## Inositol

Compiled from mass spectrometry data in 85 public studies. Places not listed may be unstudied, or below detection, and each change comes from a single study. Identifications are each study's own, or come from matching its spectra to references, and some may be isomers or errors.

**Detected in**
blood serum (Mus musculus) — 4 studies
root (Glycine max) — 2 studies
blood serum (Homo sapiens) — 2 studies
blood plasma (Homo sapiens) — 2 studies
bone marrow-derived dendritic cells (Mus musculus) — 2 studies
intestinal contents (Acrossocheilus fasciatus) — 1 study
embryo (Anopheles gambiae) — 1 study
leaf (Arabidopsis thaliana) — 1 study
mycelium (Aspergillus fumigatus) — 1 study
fruiting body (Auricularia heimuer) — 1 study
grain (Avena sativa) — 1 study
blood serum (Bos taurus) — 1 study
ovary (Capra hircus) — 1 study
uterus (Capra hircus) — 1 study
shoot apical meristem (Carica papaya) — 1 study
feces (Cervus elaphus) — 1 study
antler tip mesenchyme (Cervus nippon) — 1 study
cultured cells (Chaetoceros sp.) — 1 study
cultured cells (Chlorella) — 1 study
fruit pith (Citrus reticulata) — 1 study
intestinal contents (Cyprinus carpio) — 1 study
cultured cells (Ditylum sp.) — 1 study
third instar larva (Drosophila melanogaster) — 1 study
cultured cells (Dunaliella sp.) — 1 study
blood plasma (Equus caballus) — 1 study
cecal contents (Gallus gallus) — 1 study
intestinal contents (Gallus gallus) — 1 study
cecum (Gallus gallus) — 1 study
jejunal contents (Gallus gallus) — 1 study
liver (Gallus gallus) — 1 study
fruit peel (Garcinia mangostana) — 1 study
fruit flesh (Garcinia mangostana) — 1 study
mycelium (Glomerella cingulata) — 1 study
tempeh (Glycine max with Rhizopus sp.) — 1 study
iPSC-derived cardiomyocytes (Homo sapiens) — 1 study
urine (Homo sapiens) — 1 study
cerebrospinal fluid (Homo sapiens) — 1 study
breast milk (Homo sapiens) — 1 study
iPSC-derived neurons (Homo sapiens) — 1 study
activated T cells (Homo sapiens) — 1 study
THP-1 cells (Homo sapiens) — 1 study
fruit pulp (Hylocereus monacanthus x Hylocereus undatus) — 1 study
bud (Lycium barbarum) — 1 study
glioblastoma (Mus musculus) — 1 study
testis (Mus musculus) — 1 study
hippocampus (Mus musculus) — 1 study
blood plasma (Mus musculus) — 1 study
jejunum (Mus musculus) — 1 study
colon (Mus musculus) — 1 study
cecal contents (Mus musculus) — 1 study
colon contents (Mus musculus) — 1 study
feces (Mus musculus) — 1 study
gastrocnemius muscle (Mus musculus) — 1 study
kidney (Mus musculus) — 1 study
liver (Mus musculus) — 1 study
immortalized bone marrow-derived macrophages (Mus musculus) — 1 study
spleen (Mus musculus) — 1 study
spleen (Mus musculus with Vibrio parahaemolyticus) — 1 study
leaf (Nicotiana tabacum) — 1 study
blood plasma (Ovis aries) — 1 study
fruit (Panax ginseng) — 1 study
fibrous root (Panax notoginseng) — 1 study
cultured cells (Phaeodactylum tricornutum) — 1 study
blood plasma (Rattus norvegicus) — 1 study
esophagus (Rattus norvegicus) — 1 study
feces (Rattus norvegicus) — 1 study
liver (Rattus norvegicus) — 1 study
bark (Salix integra) — 1 study
bark (Salix miyabeana) — 1 study
bark (Salix × jiangsuensis) — 1 study
intestinal contents (Siniperca chuatsi) — 1 study
leaf (Solanum lycopersicum) — 1 study
leaf (Solanum tuberosum) — 1 study
shoot (Solanum tuberosum) — 1 study
embryo (Strongylocentrotus purpuratus) — 1 study
endometrium (Sus scrofa) — 1 study
pupa (Telenomus remus) — 1 study
cultured cells (Thalassiosira sp.) — 1 study
grain flour (Triticum aestivum) — 1 study
cane (Vitis vinifera) — 1 study
leaf (Zea mays) — 1 study
compost (microbial community) — 1 study
agricultural soil (microbial community) — 1 study
compost (microbial community with Agaricus bisporus) — 1 study

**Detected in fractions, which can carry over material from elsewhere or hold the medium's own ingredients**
cultured cells, culture medium (Aspergillus fumigatus) — 1 study
feces, supernatant (Mus musculus) — 1 study
cultured cells, culture medium (Pseudarthrobacter oxydans) — 1 study
cultured cells, culture medium (Saccharomyces cerevisiae) — 1 study

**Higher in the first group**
blood serum of 13-day-old neonatal mice | experimental NEC vs healthy control | 2.2-fold (n=4)
embryos laid by blood-fed Anopheles gambiae females | 22-24 h vs 4-6 h after laying, dsGFP control embryos | 68-fold (n=3)
embryos laid by blood-fed Anopheles gambiae females | 36-38 h vs 4-6 h after laying, dsGFP control embryos | 64-fold (n=3)
feces of Gansu red deer (Cervus elaphus kansuensis) | wild vs captive red deer | 1.6-fold (n=6)

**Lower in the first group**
blood serum of mice | control purified diet vs chow, at baseline (0 h) | 2-fold (n=5)
blood serum of 13-day-old neonatal mice | B. infantis YLGB-1496 low dose vs saline, both with experimental NEC | 1.6-fold (n=4)
embryos laid by blood-fed Anopheles gambiae females | maternal AgTL2 knockdown vs dsGFP control, embryos at 36-38 h after laying | 2.9-fold (n=3)
colonic feces of Sprague-Dawley rats | podophyllotoxin vs control | 4-fold (n=7)